Title: TG 56:10

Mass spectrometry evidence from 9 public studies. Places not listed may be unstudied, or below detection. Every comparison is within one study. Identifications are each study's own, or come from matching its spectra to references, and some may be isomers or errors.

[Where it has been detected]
• blood plasma (Homo sapiens)	2 studies
• cultured cells (Chaetoceros tenuissimus)	1 study
• blood plasma (Gadus morhua)	1 study
• breast milk (Homo sapiens)	1 study
• blood serum (Homo sapiens)	1 study
• OVCAR-8 cells (Homo sapiens)	1 study
• heart (Mus musculus)	1 study
• ocean water column (microbial community)	1 study

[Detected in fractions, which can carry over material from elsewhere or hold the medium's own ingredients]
• liver, microsomes (Gadus morhua)	1 study

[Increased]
• Taz knockout vs wild type, both on control chow [heart of mice]: 4.3x (n=6)
• MBOAT7 sgRNA vs non-targeting sgRNA, both in non-targeting control background [human OVCAR-8 ovarian carcinoma cells]: 3x (n=3)